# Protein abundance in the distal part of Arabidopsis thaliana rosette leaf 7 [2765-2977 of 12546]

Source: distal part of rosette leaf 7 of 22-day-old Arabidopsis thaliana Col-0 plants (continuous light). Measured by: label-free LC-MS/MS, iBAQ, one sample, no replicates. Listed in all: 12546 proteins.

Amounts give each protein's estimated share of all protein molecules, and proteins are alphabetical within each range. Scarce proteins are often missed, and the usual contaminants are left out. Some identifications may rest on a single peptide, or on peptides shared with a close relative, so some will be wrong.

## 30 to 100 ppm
  L-ascorbate oxidase (AAO)
  ABC transporter C family member 14 (ABCC14)
  Arogenate dehydratase/prephenate dehydratase 6, chloroplastic (ADT6)
  Alpha-galactosidase 2 (AGAL2)
  Aspartokinase 1, chloroplastic (AK1)
  ATP-sulfurylase 3, chloroplastic (APS3)
  L-arabinokinase (ARA1)
  ADP-ribosylation factor-like protein 8b (ARL8B)
  Basic blue protein (ARPN)
  Anthranilate synthase alpha subunit 2, chloroplastic (ASA2)
  Polyketide cyclase/dehydrase and lipid transport superfamily protein (At1g02475)
  NADPH-dependent pterin aldehyde reductase (At1g10310)
  Probable splicing factor 3A subunit 1 (At1g14650)
  Ketose-bisphosphate aldolase class-II family protein (At1g18270)
  Sugar transporter ERD6-like 4 (At1g19450)
  AT1G20225
  Arabinanase/levansucrase/invertase (At1g26761)
  Ubiquitin-fold modifier-conjugating enzyme 1 (At1g27530)
  At1g32160/F3C3_6 (At1g32160)
  Uncharacterized protein At1g43690 (At1g43690)
  Probable histone H2A.1 (At1g51060)
  FAD/NAD(P)-binding oxidoreductase family protein (At1g56000)
  AP-1 complex subunit gamma-2 (At1g60070)
  Uncharacterized protein (At1g63610)
  CCT motif family protein (At1g63820)
  Putative WEB family protein At1g65010, chloroplastic (At1g65010)
  BSD domain-containing protein (At1g69030)
  cAMP-regulated phosphoprotein 19-related protein (At1g69510)
  AT1G72880 protein (At1g72880)
  Eukaryotic translation initiation factor 2A (At1g73180)
  Uncharacterized methyltransferase At1g78140, chloroplastic (At1g78140)
  Uncharacterized protein At2g03420 (At2g03420)
  DM2 domain-containing protein (At2g14880)
  Expressed protein (At2g17972)
  Probable sarcosine oxidase (At2g24580)
  (thale cress) hypothetical protein (At2g25670)
  RRM domain-containing protein (At2g33410)
  Uncharacterized protein (At2g34310)
  Thioredoxin-like protein AAED1, chloroplastic (At2g37240)
  NAD(P)-binding Rossmann-fold superfamily protein (At2g37540)
  Ecotropic viral integration site protein (At2g44360)
  Expressed protein (At2g44870)
  Alanine-tRNA ligase (At2g45060)
  Probable cytochrome c oxidase subunit 5C-1 (At2g47380)
  NPL4-like protein 2 (At2g47970)
  Probable inactive receptor kinase At3g02880 (At3g02880)
  Diphthine--ammonia ligase (At3g04480)
  At3g05625 (At3g05625)
  AT3G08600
  (thale cress) hypothetical protein (At3g15290)
  HXXXD-type acyl-transferase family protein (At3g50270)
  Uncharacterized protein (At3g53560)
  Putative 3'(2'),5'-bisphosphate nucleotidase, mitochondrial (At4g05090)
  ER membrane protein complex subunit 3 (At4g12590)
  Uncharacterized protein AT4g13350 (At4g13350)
  Inosine triphosphate pyrophosphatase (At4g13720)
  Uncharacterized protein At4g14100 (At4g14100)
  Uncharacterized protein AT4g24090 (At4g24090)
  Formin-like protein (DUF1421) (At4g28300)
  AT4G36530 protein (At4g36530)
  Uncharacterized protein At5g01010 (At5g01010)
  At5g02050 (At5g02050)
  non-specific serine/threonine protein kinase (At5g08160)
  Acyl-CoA N-acyltransferases (NAT) superfamily protein (At5g11340)
  AT5G15802
  Late embryogenesis abundant protein At5g17165 (At5g17165)
  Anamorsin homolog (At5g18400)
  H/ACA ribonucleoprotein complex subunit 2 (At5g20160)
  Eukaryotic translation initiation factor 3 subunit J (At5g37475)
  Pyridine nucleotide-disulfide oxidoreductase domain-containing protein 2 (At5g49555)
  DUF7733 domain-containing protein (At5g52420)
  Uncharacterized protein PAM68-like (At5g52780)
  DUF7725 domain-containing protein (At5g53620)
  AT5G57460 protein (At5g57460)
  AT5G57860
  Cf-5 disease resistance protein-like (At5g61240)
  Uncharacterized protein (At5g64250)
  Maf-like protein (At5g66550)
  NADPH--cytochrome P450 reductase 1 (ATR1)
  Bifunctional nuclease 1 (BBD1)
  Beta-galactosidase 8 (BGAL8)
  Beta-glucosidase 40 (BGLU40)
  Protein BOBBER 1 (BOB1)
  RNA-binding protein BRN1 (BRN1)
  Calcineurin-binding protein 1 (CABIN1)
  Cullin-associated NEDD8-dissociated protein 1 (CAND1)
  Protein CANDIDATE G-PROTEIN COUPLED RECEPTOR 7 (CAND7)
  Probable pectin methylesterase CGR3 (CGR3)
  Probable methyltransferase At1g29790 (CLSC5)
  Probable calcium-binding protein CML50 (CML50)
  Protein COBRA (COB)
  Prolycopene isomerase, chloroplastic (CRTISO)
  Cold shock domain-containing protein 3 (CSP3)
  Chitinase-like protein 1 (CTL1)
  Carboxyl-terminal-processing peptidase 1, chloroplastic (CTPA1)
  Peptidyl-prolyl cis-trans isomerase CYP19-2 (CYP19-2)
  Peptidyl-prolyl cis-trans isomerase CYP21-4 (CYP21-4)
  Sterol 14-demethylase (CYP51G1)
  Cytochrome P450 84A1 (CYP84A1)
  DNA damage-repair/toleration protein DRT100 (DRT100)
  Eukaryotic translation initiation factor 4B3 (EIF4B3)
  Equilibrative nucleotide transporter 1 (ENT1)
  Clathrin interactor EPSIN 1 (EPSIN1)
  DnaJ protein ERDJ2A (ERDJ2A)
  Protein EXORDIUM-like 3 (EXL3)
  Expansin-like A1 (EXLA1)
  Fatty acid amide hydrolase (FAAH)
  Fatty alcohol:caffeoyl-CoA acyltransferase (FACT)
  Fasciclin-like arabinogalactan protein 15 (FLA15)
  Fasciclin-like arabinogalactan protein 18 (FLA18)
  Bifunctional protein FolD 4, chloroplastic (FOLD4)
  Folylpolyglutamate synthase (FPGS1)
  ATP-dependent zinc metalloprotease FTSH 4, mitochondrial (FTSH4)
  (DL)-glycerol-3-phosphatase 1, mitochondrial (GPP1)
  Histone deacetylase HDT1 (HDT1)
  Heat shock 70 kDa protein 2 (HSP70-2)
  Hexokinase-2 (HXK2)
  Isoamylase 3, chloroplastic (ISA3)
  Phospholipase A(1) LCAT3 (LCAT3)
  GPI-anchored protein LLG1 (LLG1)
  Sm-like protein LSM6A (LSM6A)
  Sm-like protein LSM7 (LSM7)
  Protein METHYLENE BLUE SENSITIVITY 2 (MBS2)
  Protein MITOFERRINLIKE 1, chloroplastic (MFL1)
  Monogalactosyldiacylglycerol synthase 1, chloroplastic (MGD1)
  Probable mitochondrial-processing peptidase subunit alpha-2, chloroplastic/mitochondrial (MPPalpha2)
  Neutral ceramidase 2 (NCER2)
  Nuclear transcription factor Y subunit C-9 (NFYC9)
  NDR1/HIN1-like protein 10 (NHL10)
  DNA-directed RNA polymerases II, IV and V subunit 11 (NRPB11)
  DNA-directed RNA polymerases II, IV and V subunit 3 (NRPB3)
  DNA-directed RNA polymerases II, IV and V subunit 9B (NRPB9B)
  Nudix hydrolase 26, chloroplastic (NUDT26)
  Prolyl 4-hydroxylase 2 (P4H2)
  Prolyl 4-hydroxylase 5 (P4H5)
  Delta-1-pyrroline-5-carboxylate synthase A (P5CSA)
  Polyadenylate-binding protein 5 (PAB5)
  Polyadenylate-binding protein 1 (PABN1)
  PLASMODESMATA CALLOSE-BINDING PROTEIN 3 (PDCB3)
  Protein disulfide isomerase-like 1-6 (PDIL1-6)
  Protein disulfide-isomerase like 2-2 (PDIL2-2)
  Protein disulfide-isomerase 5-4 (PDIL5-4)
  Plasmodesmata-located protein 3 (PDLP3)
  Peroxidase 47 (PER47)
  Protein PEROXIN-4 (PEX4)
  Phosphoglycolate phosphatase 2 (PGLP2)
  PGR5-like protein 1B, chloroplastic (PGRL1B)
  Prohibitin-2, mitochondrial (PHB2)
  Serine/threonine protein phosphatase 2A 55 kDa regulatory subunit B alpha isoform (PP2AB1)
  Protein arginine N-methyltransferase 1.1 (PRMT11)
  Protein PHOTOSYSTEM I ASSEMBLY 2, chloroplastic (PSA2)
  Dihydropyrimidinase (PYD2)
  Cytochrome b-c1 complex subunit 6-1, mitochondrial (QCR6-1)
  Probable pectin methyltransferase QUA3 (QUA3)
  Ras-related protein RABA2a (RABA2A)
  Ras-related protein RABF2b (RABF2B)
  Ras-related protein RABG3c (RABG3C)
  Polyadenylate-binding protein RBP47C (RBP47C)
  Ribokinase (RBSK)
  RGS1-HXK1-interacting protein 1 (RHIP1)
  Large ribosomal subunit protein uL16z (RPL10A)
  DNA-directed RNA polymerase subunit beta'' (rpoC2)
  Large ribosomal subunit protein uL10x (RPP0C)
  Zinc finger AN1 and C2H2 domain-containing stress-associated protein 11 (SAP11)
  Serine acetyltransferase 3, mitochondrial (SAT3)
  Subtilisin-like protease SBT2.6 (SBT2.6)
  Serine carboxypeptidase-like 29 (SCPL29)
  Serrate RNA effector molecule (SE)
  Sialyltransferase-like protein 2 (SIA2)
  Sucrose-phosphate synthase 4 (SPS4)
  Serine/threonine-protein kinase SRK2A (SRK2A)
  Protein STRICTOSIDINE SYNTHASE-LIKE 9 (SSL9)
  Rhodanese-like domain-containing protein 4A, chloroplastic (STR4A)
  Dolichyl-diphosphooligosaccharide--protein glycosyltransferase subunit STT3A (STT3A)
  Mitochondrial import inner membrane translocase subunit TIM23-2 (TIM23-2)
  Tryptophan synthase alpha chain (TRPA1)
  UBP1-associated protein 2C (UBA2C)
  UFD1
  UDP-glycosyltransferase 71B7 (UGT71B7)
  UDP-glycosyltransferase 79B2 (UGT79B2)
  V-type proton ATPase subunit G2 (VHA-G2)
  Protein VTE6, chloroplastic (VTE6)
  Probable xyloglucan endotransglucosylase/hydrolase protein 32 (XTH32)
  15-cis-zeta-carotene isomerase, chloroplastic (Z-ISO)

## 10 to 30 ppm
  ABC transporter F family member 5 (ABCF5)
  THO complex subunit 4C (ALY3)
  Actin-related protein 7 (ARP7)
  Multiple inositol polyphosphate phosphatase 1 (At1g09870)
  F-box/FBD/LRR-repeat protein At1g13570 (At1g13570)
  Uncharacterized protein (At1g22630)
  Probable eukaryotic translation initiation factor 5-1 (At1g36730)
  (thale cress) hypothetical protein (At1g53760)
  At3g17770 (At3g17770)
  Uncharacterized protein At3g23325 (At3g23325)
  Uncharacterized protein (At3g46630)
  Glucan endo-1,3-beta-glucosidase 7 (At4g34480)
  Pollen Ole e 1 allergen and extensin family protein (At5g13140)
  AT5G40490
  2-oxoglutarate (2OG) and Fe(II)-dependent oxygenase superfamily protein (At5g48020)
  Cellulose synthase A catalytic subunit 6 [UDP-forming] (CESA6)
  Calcium-dependent protein kinase 5 (CPK5)
  D-lactate dehydrogenase [cytochrome], mitochondrial (DLD)
  Eukaryotic translation initiation factor 2 subunit alpha (EIF2A)
  Glucose-6-phosphate 1-dehydrogenase 2, chloroplastic (G6PD2)
  Glucose-6-phosphate 1-dehydrogenase 5, cytoplasmic (G6PD5)
  Nuclear transport factor 2 (NTF2)
  Protein PLANT CADMIUM RESISTANCE 10 (PCR10)
  16 kDa phloem protein 1 (PP16-1)
  RGG repeats nuclear RNA binding protein A (RGGA)
  Reticulon-like protein B5 (RTNLB5)
  Sulfoquinovosyl transferase SQD2 (SQD2)
  Ubiquitin-conjugating enzyme E2 14 (UBC14)
  Vacuolar-sorting receptor 1 (VSR1)